**Glucosinolates in Arabidopsis thaliana ahp2 ahp3 ahp5 triple mutant versus wild-type seedlings without salt**

AHP proteins relay phosphoryl groups from cytokinin receptors to nuclear response regulators. The ahp2 ahp3 ahp5 triple mutant is almost completely defective in cytokinin signalling and is known to be salt tolerant. Mutant and Col-0 seedlings were grown for 10 days on sucrose MS agar, then moved for 24 h to half-strength MS agar without sucrose or salt, and whole seedlings were harvested. Glucosinolates are sulfur-containing defence compounds, mostly methionine-derived aliphatic forms in Arabidopsis.

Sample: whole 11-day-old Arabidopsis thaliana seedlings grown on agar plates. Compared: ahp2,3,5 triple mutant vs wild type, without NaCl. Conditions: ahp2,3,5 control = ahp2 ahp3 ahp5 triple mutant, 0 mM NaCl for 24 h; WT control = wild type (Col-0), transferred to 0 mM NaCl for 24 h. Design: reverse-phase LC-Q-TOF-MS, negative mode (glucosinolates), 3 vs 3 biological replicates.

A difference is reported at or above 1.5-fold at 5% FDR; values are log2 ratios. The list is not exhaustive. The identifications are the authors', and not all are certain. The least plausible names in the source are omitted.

Of 12 compounds tested, 1 was higher and 1 lower in “ahp2,3,5 control” than in “WT control”.

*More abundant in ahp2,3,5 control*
Glucohesperin  +0.8, 3/3 agree

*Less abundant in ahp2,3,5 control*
Glucoiberin  -1.5, 3/3 agree

The short-chain glucosinolate glucoiberin (3-methylsulfinylpropyl) is lower in the mutant. The long-chain glucohesperin (8-methylsulfinyloctyl) is higher, which points to a shift in side-chain length. Similar changes appear in a second, independent cytokinin-signalling mutant.